17-Hydroxygeranyllinalool diterpene glycosides in wild-type Nicotiana attenuata leaves

Leaves were harvested from 42-day-old elongated wild-type plants of an inbred line of the native tobacco Nicotiana attenuata and extracted in 80% methanol. These plants make 17-hydroxygeranyllinalool diterpene glycosides (HGL-DTGs), anti-herbivore defences built on a C20 acyclic diterpene backbone. The backbone is decorated with glucose and, in some forms, rhamnose and malonyl groups. Compounds were annotated against an in-house library of HGL-DTG retention times and fragmentation spectra.

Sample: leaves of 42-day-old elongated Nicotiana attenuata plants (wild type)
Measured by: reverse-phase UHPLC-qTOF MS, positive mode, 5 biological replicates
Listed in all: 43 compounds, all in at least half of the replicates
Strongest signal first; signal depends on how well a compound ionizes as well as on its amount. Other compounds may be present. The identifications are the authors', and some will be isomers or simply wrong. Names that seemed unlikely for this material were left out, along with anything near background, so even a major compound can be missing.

| Rank | Metabolite |
| --- | --- |
| 1 | Nicotianoside IIb |
| 2 | Nicotianoside Ib |
| 3 | Nicotianoside Ia |
| 4 | Nicotianoside IIc |
| 5 | Nicotianoside VIIb |
| 6 | Lyciumoside IV |
| 7 | Nicotianoside V |
| 8 | Nicotianoside VIIIa |
| 9 | Nicotianoside VIa |
| 10 | Nicotianoside Xa |
| 11 | Nicotianoside VIIa |
| 12 | Nicotianoside IV |
| 13 | Nicotianoside VIb |
| 14 | Attenoside |
| 15 | Nicotianoside IId |
| 16 | Nicotianoside XIIIb |
| 17 | Nicotianoside XIIb |
| 18 | Nicotianoside VIIc |
| 19 | Nicotianoside VIIIb |
| 20 | Nicotianoside IXb |
| 21 | Nicotianoside Ic |
| 22 | Nicotianoside IIa |
| 23 | Nicotianoside III |
| 24 | Nicotianoside XIIa |
| 25 | Nicotianoside IXa |
| 26 | Nicotianoside Xb |
| 27 | Lyciumoside I |
| 28 | Nicotianoside Xc |
| 29 | Nicotianoside XIIc |
| 30 | Nicotianoside XIb |
| 31 | Nicotianoside Xd |
| 32 | Nicotianoside XIc |
| 33 | Nicotianoside XIIId |
| 34 | Nicotianoside XIIIe |
| 35 | Nicotianoside IXd |
| 36 | Lyciumoside II |
| 37 | Nicotianoside XIIIc |
| 38 | Nicotianoside XIa |
| 39 | Nicotianoside Xe |
| 40 | Nicotianoside XIIIa |
| 41 | Nicotianoside IXc |
| 42 | Nicotianoside XIIIf |
| 43 | Nicotianoside XId |

Nicotianosides IIb, Ib and Ia give the strongest signals, while the non-rhamnosylated lyciumosides I and II are minor signals. The list covers only annotated HGL-DTGs, not the whole leaf metabolome.